HexCer 18:1;O2/24:0

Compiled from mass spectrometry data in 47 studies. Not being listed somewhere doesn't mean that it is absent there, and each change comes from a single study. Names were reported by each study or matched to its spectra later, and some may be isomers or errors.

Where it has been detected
  blood serum (Homo sapiens); 4 studies
  heart (Mus musculus); 3 studies
  blood plasma (Homo sapiens); 2 studies
  skin (Mus musculus); 2 studies
  liver (Mus musculus); 2 studies
  brain (Mus musculus); 2 studies
  colostrum (Bos taurus); 1 study
  HCT116 cells (Homo sapiens); 1 study
  blood (Homo sapiens); 1 study
  iPSC-derived brain organoids (Homo sapiens); 1 study
  colorectal tumor (Homo sapiens); 1 study
  breast cancer xenograft (Homo sapiens with Mus musculus); 1 study
  breast cancer xenograft (Homo sapiens with Mus musculus with Gallus gallus); 1 study
  LIM1215 cells (Homo sapiens); 1 study
  HEC-1-B cells (Homo sapiens); 1 study
  breast milk (Homo sapiens); 1 study
  N/TERT-1 cells (Homo sapiens); 1 study
  cortical organoids (Homo sapiens); 1 study
  saliva (Homo sapiens); 1 study
  urine (Homo sapiens); 1 study
  colorectal cancer organoids (Homo sapiens); 1 study
  AGS cells (Homo sapiens); 1 study
  AGS cells (Homo sapiens with Human gammaherpesvirus 4); 1 study
  OVCAR-8 cells (Homo sapiens); 1 study
  786-O cells (Homo sapiens); 1 study
  cerebral cortex (Homo sapiens); 1 study
  corpus callosum (Homo sapiens); 1 study
  gastrocnemius muscle (Mus musculus); 1 study
  EO771 cells (Mus musculus); 1 study
  cancer-associated adipocytes (Mus musculus); 1 study
  hematopoietic stem cells (Mus musculus); 1 study
  spleen B cells (Mus musculus); 1 study
  inguinal white adipose tissue (Mus musculus); 1 study
  colon (Mus musculus); 1 study
  C2C12 cells (Mus musculus); 1 study
  hepatocytes (Mus musculus); 1 study
  milk (Mus musculus); 1 study
  blood serum (Mus musculus); 1 study
  CD8-positive T cells (Mus musculus); 1 study
  kidney (Mus musculus); 1 study
  bone marrow-derived megakaryocytes (Mus musculus); 1 study
  cerebral cortex (Mus musculus); 1 study
  hippocampus (Mus musculus); 1 study
  skeletal muscle satellite cells (Ovis aries); 1 study
  liver (Sus scrofa); 1 study

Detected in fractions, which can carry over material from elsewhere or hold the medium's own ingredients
  BV-2 cells, culture medium (Mus musculus); 1 study

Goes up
  C6-ceramide vs DMSO, uninfected cells — human AGS gastric carcinoma cells — 2.9-fold (n=3)
  C6-ceramide vs DMSO, EBV-infected cells — human AGS gastric carcinoma cells — 4-fold (n=3)
  alcohol-induced ONFH stage I/II vs healthy controls — blood plasma of adult humans — 4.1-fold (n=3)
  alcohol-induced ONFH stage III/IV vs healthy controls — blood plasma of adult humans — 5.6-fold (n=13)
  steroid-induced ONFH stage I/II vs healthy controls — blood plasma of adult humans — 2.8-fold (n=10)
  steroid-induced ONFH stage III/IV vs healthy controls — blood plasma of adult humans — 3.7-fold (n=19); this study has 2 more such comparisons
  day 3 vs day 1 of megakaryocyte differentiation — megakaryocytes differentiated in culture with thrombopoietin from bone marrow cells of adult C57BL/6J mice — 3-fold (n=3)
  24 h activation vs naive (0 h) — splenic CD8+ T cells from 8-week-old C57BL/6J mice, cultured in vitro — 2.2-fold (n=3)
  48 h activation vs naive (0 h) — splenic CD8+ T cells from 8-week-old C57BL/6J mice, cultured in vitro — 8.3-fold (n=3)
  96 h after activation vs naive (0 h) — splenic CD8+ T cells from 8-week-old C57BL/6J mice, cultured in vitro — 3.3-fold (n=3)

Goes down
  moderate vs mild COVID-19 — serum of hospitalized COVID-19 patients — 1.8-fold (n=16)
  palmitoleic acid (5 µM, 2 days) vs DMSO — mouse EO771 breast cancer cells — 3.4-fold (n=3)
  ECI2 overexpression vs negative control vector — human HCT116 colorectal cancer cells — 6.4-fold (n=3)
  high-fat diet vs normal control chow — kidneys of 8-month-old female C57BL/6J mice — 1.6-fold (n=3)
  MMD knockout vs non-targeting control — human OVCAR-8 ovarian carcinoma cells — 1.5-fold (n=3)
  Acaca deficiency vs control, day 8 after LCMV infection — donor T follicular helper cells sorted from spleens of mouse recipients 8 days after LCMV infection — 2-fold (n=4)